**PG 18:0_18:0**

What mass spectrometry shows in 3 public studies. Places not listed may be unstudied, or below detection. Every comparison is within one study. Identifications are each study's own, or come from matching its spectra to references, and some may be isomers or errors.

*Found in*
• HEK293T cells (Homo sapiens)	1 study
• heart (Mus musculus)	1 study
• blubber (Tursiops truncatus)	1 study